TG 18:1_36:3

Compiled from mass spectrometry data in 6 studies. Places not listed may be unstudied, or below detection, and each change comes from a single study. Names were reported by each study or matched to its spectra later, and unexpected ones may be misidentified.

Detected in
- N/TERT-1 cells (Homo sapiens): 1 study
- 786-O xenograft tumor (Homo sapiens with Mus musculus): 1 study
- blood serum (Homo sapiens): 1 study
- blood plasma (Homo sapiens): 1 study
- breast cancer cell lines (Homo sapiens): 1 study
- EO771 cells (Mus musculus): 1 study

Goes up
- acute COVID-19 (at hospital admission) vs healthy controls [EDTA blood plasma of adults]: 1.8× (n=28)
- 6 months after COVID-19 hospitalization vs healthy controls [EDTA blood plasma of adults]: 1.7× (n=28)
- palmitoleic acid (5 µM, 2 days) vs DMSO [mouse EO771 breast cancer cells]: 5.6× (n=3)